# SQDG 32:1

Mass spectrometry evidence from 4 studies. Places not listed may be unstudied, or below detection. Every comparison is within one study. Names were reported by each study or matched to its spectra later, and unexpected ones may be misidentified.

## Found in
* cultured cells (Chaetoceros tenuissimus) [1 study]
* cultured cells (Gephyrocapsa oceanica) [1 study]
* leaf (Solanum lycopersicum) [1 study]
* ocean water column (microbial community) [1 study]